# Metabolites in adjacent normal breast tissue from women over 65 with hormone receptor-positive breast cancer

Adjacent normal breast tissue was taken 2–5 cm from the tumour edge during surgery on women over 65 with hormone receptor-positive invasive breast cancer. A pathologist confirmed it was free of tumour, and it was snap-frozen. Metabolites were extracted with cold methanol/acetonitrile and measured by untargeted reverse-phase LC-MS on an Orbitrap, switching between positive and negative ionization. Compound names come from mass, isotope pattern and, where available, MS/MS library matching.

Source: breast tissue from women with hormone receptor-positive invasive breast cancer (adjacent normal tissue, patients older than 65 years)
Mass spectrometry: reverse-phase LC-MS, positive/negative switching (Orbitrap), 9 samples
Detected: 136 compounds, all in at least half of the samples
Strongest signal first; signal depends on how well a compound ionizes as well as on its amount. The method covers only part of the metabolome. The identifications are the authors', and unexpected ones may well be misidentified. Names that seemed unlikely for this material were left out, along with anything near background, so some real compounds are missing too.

1. Choline
2. Glutamine
3. Creatine
4. Hypoxanthine
5. Glutamic acid
6. Proline
7. LPC 16:0
8. CAR 2:0
9. Carnitine
10. Glycerophosphocholine
11. Betaine
12. Arginine
13. Phenylalanine
14. Lauric acid
15. PC 16:0_18:1
16. Taurine
17. Leucine
18. Tyrosine
19. Phosphate
20. Nicotinamide
21. LPC 18:0
22. Alanine
23. PC 38:4
24. Creatinine
25. PC 18:1_18:2
26. PE P-16:0_20:4
27. PC 18:1_18:1
28. Capric acid
29. Lysine
30. Threonine
31. SM 34:1;O2
32. Serine
33. Pyroglutamic acid
34. LPC 18:2
35. LPC 18:1
36. Adenosine
37. FA 18:3
38. Caprylic acid
39. PC 18:2_18:2
40. Uric acid
41. Uracil
42. Methionine
43. Histidine
44. CAR 18:1
45. Phosphoethanolamine
46. Aspartic acid
47. Asparagine
48. Arachidonic acid
49. PC 18:0_18:1
50. Glycine
51. CAR 16:0
52. Guanine
53. Tryptophan
54. Cysteine-glutathione disulfide
55. CAR 18:2
56. Guanosine
57. LPE 20:4
58. Citrulline
59. PE P-18:0_20:4
60. LPE 18:1
61. PE 18:1_18:2
62. PC P-18:0/20:4
63. Inosine
64. 13-HODE
65. PC 38:6
66. PE 18:0_20:4
67. 4-Hydroxyproline
68. gamma-Glu-Gln
69. LPE 18:2
70. 12,13-DiHOME
71. Xanthine
72. PE 16:0_18:2
73. UDP-glucose
74. gamma-Glu-Glu
75. LPE 16:0
76. Palmitoylethanolamide
77. PE P-16:0/18:2
78. CAR 4:0
79. CAR 3:0
80. LPE 18:0
81. PC 34:3
82. 2-Phosphoglyceric acid
83. Methionine sulfoxide
84. Ophthalmic acid; detected in 8 of 9
85. CAR 18:0
86. Docosahexaenoic acid
87. PC O-34:1
88. 2-Aminoadipic acid
89. CAR 14:0
90. UDP-N-acetylglucosamine; detected in 8 of 9
91. LPC 16:1
92. 5'-Methylthioadenosine
93. CAR 6:0
94. Guanidoacetic acid
95. Pantothenic acid
96. SM 18:2;O2/24:1
97. PC 38:2; detected in 7 of 9
98. CAR 5:0
99. Ornithine
100. PE 18:0_18:2
101. CAR 14:1
102. CAR 10:0
103. Ergothioneine
104. PE 18:0_18:1
105. Glutathione
106. EPA
107. PS 18:0_18:1; detected in 8 of 9
108. S-Adenosylhomocysteine
109. PS 18:0_18:2
110. PC 14:0_18:2
111. Nicotinic acid
112. CAR 14:2
113. Docosapentaenoic acid
114. CDP-ethanolamine; detected in 7 of 9
115. CAR 10:1
116. CAR 12:0
117. Glutathione disulfide; detected in 8 of 9
118. SM 18:1;O2/18:1; detected in 8 of 9
119. Dihomo-gamma-linolenic acid
120. gamma-Glu-Leu
121. LPC 14:0
122. CMP
123. PE 16:0_18:1
124. Cer 18:1;O2/16:0
125. PE 16:0_20:4
126. N6-Acetyllysine
127. 7-Methylguanine; detected in 7 of 9
128. Sphingosine; detected in 8 of 9
129. AMP; detected in 8 of 9
130. Adrenic acid
131. Stearoyl ethanolamide
132. gamma-Glu-Val; detected in 8 of 9
133. gamma-Glu-Phe
134. ADP; detected in 8 of 9
135. 15-HETE; detected in 8 of 9
136. Riboflavin

Small polar metabolites lead the list: choline, glutamine, creatine, hypoxanthine, glutamate and proline, with lysophosphatidylcholine 16:0, acetylcarnitine and carnitine close behind. Free medium-chain fatty acids such as lauric and capric acid also rank high. Normal breast is largely adipose tissue whose glandular and fibrous content varies between women, and tissue next to a tumour may not be fully normal.